Polar metabolites of untreated human RPTEC/TERT1 proximal tubule cells after one day, negative-ion LC-MS

RPTEC/TERT1 is a human renal proximal tubule epithelial line immortalized with telomerase that keeps many tubular functions. The cells were grown on permeable inserts in serum-free, hormonally defined medium until they formed tight monolayers. These were then given control medium for one day as the untreated reference for a repeat-dose study of the kidney toxicant chloroacetaldehyde. Methanol extracts of washed cells were analysed by reversed-phase LC-MS in negative ion mode, and named compounds were confirmed against reference standards.

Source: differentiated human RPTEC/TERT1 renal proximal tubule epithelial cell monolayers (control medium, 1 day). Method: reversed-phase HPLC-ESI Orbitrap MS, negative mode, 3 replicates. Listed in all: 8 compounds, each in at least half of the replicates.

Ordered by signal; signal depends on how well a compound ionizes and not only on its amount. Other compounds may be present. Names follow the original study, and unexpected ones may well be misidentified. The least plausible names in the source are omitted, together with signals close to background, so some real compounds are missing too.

Glutamic acid
Glutamine
AMP
Phosphoethanolamine
CDP-ethanolamine
Alanine
GMP
Cytidine

Glutamate gives the strongest signal, followed by glutamine, consistent with the central place of glutamine and glutamate metabolism in proximal tubule cells. Phosphoethanolamine and CDP-ethanolamine, intermediates of the Kennedy pathway that makes phosphatidylethanolamine, are both detected alongside nucleotides such as AMP and GMP. Signal intensities in electrospray differ between compounds, so the ranking is not a direct measure of concentration.